**Anionic lipids in a cwh43 temperature-sensitive mutant versus wild-type fission yeast**

Cwh43 is a conserved transmembrane protein of the endoplasmic reticulum and plasma membrane. In budding yeast it attaches ceramide to glycosylphosphatidylinositol (GPI)-anchored proteins. Here a temperature-sensitive fission yeast cwh43 allele carrying the G753R substitution, isolated by random mutagenesis, was compared with wild-type Schizosaccharomyces pombe. Equal numbers of cells were harvested, and their lipids were analysed by reversed-phase LC-MS in negative ion mode.

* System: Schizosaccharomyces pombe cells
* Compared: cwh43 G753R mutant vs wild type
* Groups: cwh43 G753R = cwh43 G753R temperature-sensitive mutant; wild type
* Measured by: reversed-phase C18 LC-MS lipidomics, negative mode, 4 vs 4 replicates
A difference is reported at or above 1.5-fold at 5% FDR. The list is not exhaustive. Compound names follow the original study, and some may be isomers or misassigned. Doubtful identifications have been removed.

Of 21 compounds tested, 14 were higher and none lower in “cwh43 G753R” than in “wild type”.

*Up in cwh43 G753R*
MIPC 38:1;O3: 17x; PI 36:1: 3.3x; PI 30:0: 3x; PI 30:1: 2.4x; PI 32:1: 2.3x; IPC 38:1;O3: 2.3x; LPE 18:1: 2.2x; PI 28:1: 2.2x; PS 36:1: 2.2x; LPI 16:0: 2.2x; PI 34:1: 2.1x; PI 34:2: 1.6x; PS 32:1: 1.6x; PS 34:1: 1.6x.

All of the lipids that passed the test are higher in the mutant. This rise across many phosphatidylinositol and phosphatidylserine species may partly reflect more lipid per cell and not a change in any one class. The largest rise is in mannosylinositol phosphorylceramide, a ceramide-containing sphingolipid, which fits a defect in a protein thought to handle ceramide.